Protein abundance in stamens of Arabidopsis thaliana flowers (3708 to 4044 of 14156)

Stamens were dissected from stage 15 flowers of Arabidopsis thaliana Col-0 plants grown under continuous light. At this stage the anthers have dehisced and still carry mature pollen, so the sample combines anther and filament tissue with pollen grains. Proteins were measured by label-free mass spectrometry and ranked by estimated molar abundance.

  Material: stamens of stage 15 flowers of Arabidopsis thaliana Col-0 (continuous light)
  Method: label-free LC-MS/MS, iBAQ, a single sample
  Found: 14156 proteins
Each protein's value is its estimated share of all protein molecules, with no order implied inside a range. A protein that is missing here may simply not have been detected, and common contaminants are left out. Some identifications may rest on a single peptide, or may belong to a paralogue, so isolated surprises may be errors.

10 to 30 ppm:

| gene | description |
| --- | --- |
| ABCB2 | ABC transporter B family member 2 |
| ABCB27 | ABC transporter B family member 27 |
| ABCB9 | ABC transporter B family member 9 |
| ABCG32 | ABC transporter G family member 32 |
| ACLA-2 | ATP-citrate synthase alpha chain protein 2 |
| AGD10 | ADP-ribosylation factor GTPase-activating protein AGD10 |
| AGD15 | Probable ADP-ribosylation factor GTPase-activating protein AGD15 |
| AHL11 | AT-hook motif nuclear-localized protein 11 |
| AHL13 | AT-hook motif nuclear-localized protein 13 |
| AIG2LC | AIG2-like protein C |
| AK1 | Aspartokinase 1, chloroplastic |
| AKHSDH2 | Bifunctional aspartokinase/homoserine dehydrogenase 2, chloroplastic |
| AL3 | PHD finger protein ALFIN-LIKE 3 |
| ALA6 | Phospholipid-transporting ATPase 6 |
| ALDH2C4 | Aldehyde dehydrogenase family 2 member C4 |
| ALIS4 | Putative ALA-interacting subunit 4 |
| ALKBH10B | RNA demethylase ALKBH10B |
| ALN | Allantoinase |
| APC1 | Calcium-dependent mitochondrial ATP-magnesium/phosphate carrier protein 1 |
| At1g03900 | Uncharacterized protein At1g03900 |
| At1g04420 | Aldo/keto reducatase family protein |
| At1g05320 | Uncharacterized protein At1g05320 |
| At1g06900 | Nardilysin-like |
| At1g09910 | rhamnogalacturonan endolyase |
| At1g16740 | 50S ribosomal protein L20 |
| At1g18700 | DNAJ heat shock N-terminal domain-containing protein |
| At1g20880 | RNA-binding (RRM/RBD/RNP motifs) family protein |
| At1g20890 | Caveolin-1 protein |
| At1g21770 | Acyl-CoA N-acyltransferases (NAT) superfamily protein |
| At1g22800 | Putative methyltransferase At1g22800, mitochondrial |
| AT1G25211 |  |
| At1g26300 | BSD domain-containing protein |
| At1g28680 | (thale cress) hypothetical protein |
| At1g32410 | Vacuolar protein sorting-associated protein 55 homolog |
| At1g33040 | Nascent polypeptide-associated complex subunit alpha-like protein 5 |
| At1g44960 | SNARE associated Golgi protein family |
| At1g47280 | At1g47280 |
| At1g47380 | Probable protein phosphatase 2C 12 |
| AT1G48860 |  |
| At1g52343 | Transmembrane protein |
| At1g54220 | Dihydrolipoyllysine-residue acetyltransferase component 3 of pyruvate dehydrogenase complex, mitochondrial |
| At1g54860 | (thale cress) hypothetical protein |
| At1g65985 | Uncharacterized protein At1g65985 |
| At1g66250 | Glucan endo-1,3-beta-glucosidase 2 |
| At1g68590 | Small ribosomal subunit protein cS23z |
| At1g69250 | Uncharacterized protein |
| At1g71780 | WD repeat protein |
| At1g73620 | Pathogenesis-related thaumatin superfamily protein |
| At1g75170 | Sec14p-like phosphatidylinositol transfer family protein |
| At1g77260 | Probable methyltransferase PMT10 |
| At1g77840 | Probable eukaryotic translation initiation factor 5-2 |
| At1g78260 | RNA-binding (RRM/RBD/RNP motifs) family protein |
| AT1G78940 |  |
| At2g03640 | At2g03640 |
| At2g04690 | Pyridoxamine 5'-phosphate oxidase family protein |
| At2g14880 | DM2 domain-containing protein |
| At2g16460 | Uncharacterized protein |
| At2g18990 | Thioredoxin domain-containing protein 9 homolog |
| At2g26210 | Uncharacterized protein At2g26210 |
| At2g30880 | Uncharacterized protein At2g30880 |
| At2g33840 | Tyrosine--tRNA ligase 1, cytoplasmic |
| At2g35790 | (thale cress) hypothetical protein |
| At2g42990 | GDSL esterase/lipase At2g42990 |
| At2g46780 | RRM domain-containing protein |
| At3g03920 | Putative H/ACA ribonucleoprotein complex subunit 1-like protein 1 |
| At3g05100 | Methyltransferase type 12 domain-containing protein |
| At3g07140 | GPI transamidase component Gpi16 subunit family protein |
| At3g07810 | Putative RNA-binding protein |
| AT3G09980 |  |
| At3g12010 | C18orf8 |
| At3g16760 | At3g16760 |
| At3g18940 | Uncharacterized protein At3g18940 |
| At3g22220 | HAT transposon superfamily |
| At3g22650 | Putative F-box protein At3g22650 |
| At3g26380 | Alpha-galactosidase |
| At3g27230 | At3g27230 |
| At3g48380 | Probable Ufm1-specific protease |
| AT3G51610 |  |
| At3g52470 | (thale cress) hypothetical protein |
| At3g53180 | Nodulin / glutamate-ammonia ligase-like protein |
| At3g54760 | Dentin sialophosphoprotein-like protein |
| At3g59020 | Importin beta-like SAD2 homolog |
| AT3G59820 |  |
| AT3G60540 |  |
| AT3G61540 |  |
| AT3G61980 |  |
| At4g09520 | Uncharacterized protein AT4g09520 |
| At4g11860 | Uncharacterized protein AT4g11860 |
| At4g13350 | Uncharacterized protein AT4g13350 |
| AT4G15020 |  |
| At4g18930 | Cyclic phosphodiesterase |
| At4g21110 | AT4g21110/F7J7_50 |
| At4g29870 | At4g29870 |
| At4g31080 | Lunapark zinc ribbon domain-containing protein |
| At4g31130 | (thale cress) hypothetical protein |
| At4g31530 | NAD(P)-binding domain-containing protein |
| At4g31810 | Small ribosomal subunit protein mS47 |
| AT4G38810 |  |
| At4g38930 | Ubiquitin fusion degradation UFD1 family protein |
| At4g39820 | Uncharacterized protein At4g39820 |
| At5g02740 | Uncharacterized protein At5g02740 |
| At5g04710 | aspartyl aminopeptidase |
| AT5G08570 |  |
| At5g10050 | 3-oxoacyl-[acyl-carrier-protein] reductase |
| At5g11890 | EMB3135 |
| At5g11910 | Alpha/beta-Hydrolases superfamily protein |
| At5g13560 | At5g13560 |
| At5g14120 | (thale cress) hypothetical protein |
| At5g14260 | Uncharacterized protein At5g14260 |
| At5g16040 | At5g16040 |
| At5g18200 | ADP-glucose phosphorylase |
| At5g18420 | CCR4-NOT transcription complex subunit 11 |
| At5g19680 | Protein phosphatase 1 regulatory inhibitor subunit PPP1R7 homolog |
| At5g21050 | Hyccin |
| At5g22860 | AT5G22860 protein |
| At5g23390 | AT5g23390/T32G24_2 |
| At5g23400 | (thale cress) hypothetical protein |
| At5g23920 | DUF7733 domain-containing protein |
| At5g24810 | ABC1 family protein |
| AT5G35430 |  |
| At5g39590 | (thale cress) hypothetical protein |
| At5g40080 | Uncharacterized protein |
| AT5G42090 |  |
| AT5G42150 |  |
| At5g42470 | BRISC and BRCA1-A complex member 2 |
| At5g45160 | Protein ROOT HAIR DEFECTIVE 3 homolog 2 |
| At5g47540 | Putative MO25-like protein At5g47540 |
| At5g47840 | Adenylate kinase 2, chloroplastic |
| AT5G51260 |  |
| At5g53620 | DUF7725 domain-containing protein |
| AT5G54940 |  |
| AT5G56020 |  |
| At5g56380 | FBD-associated F-box protein At5g56380 |
| At5g58100 | Transmembrane protein |
| At5g58800 | Probable NAD(P)H dehydrogenase (quinone) FQR1-like 3 |
| AT5G59840 |  |
| At5g63180 | Probable pectate lyase 22 |
| At5g64130 | (thale cress) hypothetical protein |
| At5g64380 | fructose-bisphosphatase |
| AT5G64670 |  |
| At5g67150 | HXXXD-type acyl-transferase family protein |
| ATG7 | Ubiquitin-like modifier-activating enzyme atg7 |
| ATG8H | Autophagy-related protein 8h |
| ATS1 | Glycerol-3-phosphate acyltransferase, chloroplastic |
| BCAT1 | Branched-chain-amino-acid aminotransferase 1, mitochondrial |
| BCAT2 | Branched-chain-amino-acid aminotransferase 2, chloroplastic |
| BCDH BETA1 | 2-oxoisovalerate dehydrogenase subunit beta 1, mitochondrial |
| BCHC2 | BEACH domain-containing protein C2 |
| BGLU31 | Beta-glucosidase 31 |
| BIG | Auxin transport protein BIG |
| BSK7 | Serine/threonine-protein kinase BSK7 |
| BZIP18 | bZIP transcription factor 18 |
| CAR4 | Protein C2-DOMAIN ABA-RELATED 4 |
| CAR9 | Protein C2-DOMAIN ABA-RELATED 9 |
| CASP | Protein CASP |
| CBL3 | Calcineurin B-like protein 3 |
| CDKA-1 | Cyclin-dependent kinase A-1 |
| CIP1 | COP1-interactive protein 1 |
| CLPP3 | ATP-dependent Clp protease proteolytic subunit 3, chloroplastic |
| CLPR2 | ATP-dependent Clp protease proteolytic subunit-related protein 2, chloroplastic |
| CML50 | Probable calcium-binding protein CML50 |
| COBL7 | COBRA-like protein 7 |
| COG1 | Conserved oligomeric Golgi complex subunit 1 |
| COG3 | Conserved oligomeric Golgi complex subunit 3 |
| COQ5 | 2-methoxy-6-polyprenyl-1,4-benzoquinol methylase, mitochondrial |
| COV1 | Protein CONTINUOUS VASCULAR RING 1 |
| CRWN4 | Protein CROWDED NUCLEI 4 |
| CSI1 | Protein CELLULOSE SYNTHASE INTERACTIVE 1 |
| CSLB3 | Cellulose synthase-like protein B3 |
| CSLD4 | Cellulose synthase-like protein D4 |
| CSN2 | COP9 signalosome complex subunit 2 |
| CSN6B | COP9 signalosome complex subunit 6b |
| CSN8 | COP9 signalosome complex subunit 8 |
| CURT1D | Protein CURVATURE THYLAKOID 1D, chloroplastic |
| DGP3 | DAR GTPase 3, chloroplastic |
| DHDPS1 | 4-hydroxy-tetrahydrodipicolinate synthase 1, chloroplastic |
| DSEL | Phospholipase A1-IIgamma |
| DSP4 | Phosphoglucan phosphatase DSP4, chloroplastic |
| EFTS | Elongation factor Ts, mitochondrial |
| EIF4B1 | Eukaryotic translation initiation factor 4B1 |
| EIF4G | Eukaryotic translation initiation factor 4G |
| EMB1187 | Probable ethanolamine kinase |
| EMB2768 | Tyrosine--tRNA ligase, chloroplastic/mitochondrial |
| EPSIN2 | Clathrin interactor EPSIN 2 |
| ERF070 | Ethylene-responsive transcription factor ERF070 |
| ETFQO | Electron transfer flavoprotein-ubiquinone oxidoreductase, mitochondrial |
| EXL3 | Protein EXORDIUM-like 3 |
| EXO70C1 | Exocyst complex component EXO70C1 |
| FATA2 | Oleoyl-acyl carrier protein thioesterase 2, chloroplastic |
| FLA18 | Fasciclin-like arabinogalactan protein 18 |
| FMOGS-OX5 | Flavin-containing monooxygenase FMO GS-OX5 |
| FSD1 | Superoxide dismutase [Fe] 1, chloroplastic |
| GATB | Glutamyl-tRNA(Gln) amidotransferase subunit B, chloroplastic/mitochondrial |
| GAUT11 | Hexosyltransferase GAUT11 |
| GFAT1 | Glutamine--fructose-6-phosphate aminotransferase [isomerizing] 1 |
| GGH1 | Gamma-glutamyl hydrolase 1 |
| GID8 | Protein GID8 homolog |
| GLIP7 | GDSL esterase/lipase 7 |
| GNL1 | ARF guanine-nucleotide exchange factor GNL1 |
| GPDHC1 | Glycerol-3-phosphate dehydrogenase [NAD(+)] GPDHC1, cytosolic |
| GSTZ1 | Glutathione S-transferase Z1 |
| HCC1 | Protein SCO1 homolog 1, mitochondrial |
| HCF164 | Thioredoxin-like protein HCF164, chloroplastic |
| HDA19 | Histone deacetylase 19 |
| HEME1 | Uroporphyrinogen decarboxylase 1, chloroplastic |
| HERK1 | Receptor-like protein kinase HERK 1 |
| HIPP07 | Heavy metal-associated isoprenylated plant protein 7 |
| HISN7 | Bifunctional phosphatase IMPL2, chloroplastic |
| HSP70-4 | Heat shock 70 kDa protein 4 |
| ILL1 | IAA-amino acid hydrolase ILR1-like 1 |
| IMP1B | Mitochondrial ATP-independent inner membrane protease subunit 2 |
| IPK | Isopentenyl phosphate kinase |
| KEA1 | K(+) efflux antiporter 1, chloroplastic |
| KOC1 | Protein KINASE OF THE OUTER CHLOROPLAST MEMBRANE 1 |
| KOR | Endoglucanase 25 |
| LAMP1 | Probable glutamate carboxypeptidase LAMP1 |
| LCMT1 | Leucine carboxyl methyltransferase 1 homolog |
| LEA14 | Probable desiccation-related protein LEA14 |
| LIP5 | Protein HOMOLOG OF MAMMALIAN LYST-INTERACTING PROTEIN 5 |
| LLG2 | GPI-anchored protein LLG2 |
| MAP1B | Methionine aminopeptidase 1B, chloroplastic |
| MCTP6 | Multiple C2 domain and transmembrane region protein 6 |
| MES16 | pFDCC methylesterase MES16 |
| MNS3 | Mannosyl-oligosaccharide 1,2-alpha-mannosidase MNS3 |
| MPK3 | Mitogen-activated protein kinase 3 |
| NDB1 | External alternative NAD(P)H-ubiquinone oxidoreductase B1, mitochondrial |
| NEET | CDGSH iron-sulfur domain-containing protein NEET |
| NET2A | Protein NETWORKED 2A |
| NFD3 | Small ribosomal subunit protein uS11m |
| NMT3 | Phosphoethanolamine N-methyltransferase 3 |
| NOI4 | Protein NOI4 |
| NQR | NADPH:quinone oxidoreductase |
| NRPB5A | DNA-directed RNA polymerases II and IV subunit 5A |
| NUDT14 | Nudix hydrolase 14, chloroplastic |
| NUDT15 | Nudix hydrolase 15, mitochondrial |
| NUDT2 | Nudix hydrolase 2 |
| NUDT26 | Nudix hydrolase 26, chloroplastic |
| NUP58 | Nuclear pore complex protein NUP58 |
| OEP7 | Outer envelope membrane protein 7 |
| OFUT1 | O-fucosyltransferase 1 |
| OPR1 | 12-oxophytodienoate reductase 1 |
| OVA1 | Methionine--tRNA ligase, chloroplastic/mitochondrial |
| OVA5 | Lysine--tRNA ligase, chloroplastic/mitochondrial |
| PAT1 | Anthranilate phosphoribosyltransferase, chloroplastic |
| PAT24 | Protein S-acyltransferase 24 |
| PCAP2 | Plasma membrane-associated cation-binding protein 2 |
| PCNA2 | Proliferating cell nuclear antigen 2 |
| PDLP2 | Plasmodesmata-located protein 2 |
| PDS | 15-cis-phytoene desaturase, chloroplastic/chromoplastic |
| PDX11 | Pyridoxal 5'-phosphate synthase subunit PDX1.1 |
| PER66 | Peroxidase 66 |
| PFK1 | ATP-dependent 6-phosphofructokinase 1 |
| PHOX4 | Protein PHOX4 |
| PHYB | Phytochrome B |
| PI4KA1 | Phosphatidylinositol 4-kinase alpha 1 |
| PLDBETA1 | Phospholipase D beta 1 |
| PMD1 | Peroxisomal and mitochondrial division factor 1 |
| PME1 | Pectinesterase 1 |
| PME51 | Probable pectinesterase/pectinesterase inhibitor 51 |
| PME6 | Probable pectinesterase/pectinesterase inhibitor 6 |
| PME64 | Probable pectinesterase/pectinesterase inhibitor 64 |
| PMP |  |
| PORB | Protochlorophyllide reductase B, chloroplastic |
| POT3 | Potassium transporter 3 |
| PP2A5 | Serine/threonine-protein phosphatase PP2A-5 catalytic subunit |
| PRMT11 | Protein arginine N-methyltransferase 1.1 |
| PRP4 | Proline-rich protein 4 |
| PTI11 | PTI1-like tyrosine-protein kinase 1 |
| PUX3 | Plant UBX domain-containing protein 3 |
| PYM | Partner of Y14 and mago |
| RABA2A | Ras-related protein RABA2a |
| RABA5A | Ras-related protein RABA5a |
| RABD2A | Ras-related protein RABD2a |
| RABG3D | Ras-related protein RABG3d |
| RAD23B | Ubiquitin receptor RAD23b |
| RAR1 | Cysteine and histidine-rich domain-containing protein RAR1 |
| RBG6 | Small ribosomal subunit protein mS86 |
| RBP47A | Polyadenylate-binding protein RBP47A |
| RBX1A | RING-box protein 1a |
| RDL2 | Probable cysteine protease RDL2 |
| RH21 | DEAD-box ATP-dependent RNA helicase 21 |
| RLP29 | Receptor like protein 29 |
| RMD5 | Protein RMD5 homolog |
| RPL18 | Large ribosomal subunit protein uL18c |
| RPL2-N | Large ribosomal subunit protein uL2mz, N-terminal part |
| RPL7D | Large ribosomal subunit protein uL30w |
| rps14 | Small ribosomal subunit protein uS14c |
| rps15 | Small ribosomal subunit protein uS15c |
| RPS21B | Small ribosomal subunit protein eS21z |
| RPT2 | Root phototropism protein 2 |
| SAG20 | Senescence associated gene 20 |
| SCD1 | DENN domain and WD repeat-containing protein SCD1 |
| SCPL8 | Serine carboxypeptidase-like 8 |
| SDR | Tropinone reductase homolog At2g29360 |
| SEC15B | Exocyst complex component SEC15B |
| SEC23A | Protein transport protein SEC23 A |
| SECA1 | Protein translocase subunit SECA1, chloroplastic |
| SMU1 | Suppressor of mec-8 and unc-52 protein homolog 1 |
| SNAP30 | Putative SNAP25 homologous protein SNAP30 |
| SOT15 | Cytosolic sulfotransferase 15 |
| SPT16 | FACT complex subunit SPT16 |
| SQS1 | Squalene synthase 1 |
| SR30 | Serine/arginine-rich splicing factor SR30 |
| SR45 | Serine/arginine-rich splicing factor SR45 |
| STP1 | Sugar transport protein 1 |
| TBL16 | Protein trichome birefringence-like 16 |
| TBL26 | Protein trichome birefringence-like 26 |
| TED6 | Protein TRACHEARY ELEMENT DIFFERENTIATION-RELATED 6 |
| TGD3 | Protein TRIGALACTOSYLDIACYLGLYCEROL 3, chloroplastic |
| TH1 | Thiamine biosynthetic bifunctional enzyme TH1, chloroplastic |
| TIC20-II | Protein TIC 20-II, chloroplastic |
| TIC56 | Protein TIC 56, chloroplastic |
| TMK1 | Receptor protein kinase TMK1 |
| TOM2A | Tobamovirus multiplication protein 2A |
| TOM2AH1 | Tetraspanin-20 |
| TPK1 | Thiamine pyrophosphokinase 1 |
| TPR2 | Topless-related protein 2 |
| TRE1 | Trehalase |
| TRI | Tropinone reductase homolog At2g29330 |
| TRS120 | Trafficking protein particle complex II-specific subunit 120 homolog |
| U2AF35B | Splicing factor U2af small subunit B |
| UBC1 | Ubiquitin-conjugating enzyme E2 1 |
| UBC28 | Ubiquitin-conjugating enzyme E2 28 |
| UBC3 | Ubiquitin-conjugating enzyme E2 3 |
| UGT76E12 | Flavonol 3-O-glucosyltransferase UGT76E12 |
| UGT85A2 | UDP-glycosyltransferase 85A2 |
| UMK2 | Probable UMP-CMP kinase 2 |
| UPF2 | Regulator of nonsense transcripts UPF2 |
| UROS | Uroporphyrinogen-III synthase, chloroplastic |
| VAMP714 | Vesicle-associated membrane protein 714 |
| VPS51 | Vacuolar protein sorting-associated protein 51 homolog |
| VPS54 | Vacuolar protein sorting-associated protein 54, chloroplastic |
| WDR26 | WD repeat-containing protein 26 homolog |
| WLIN2A | LIM domain-containing protein WLIM2a |
| XEG113 | Arabinosyltransferase XEG113 |
| XI-K | Myosin-17 |
| ZFN1 | Zinc finger CCCH domain-containing protein 33 |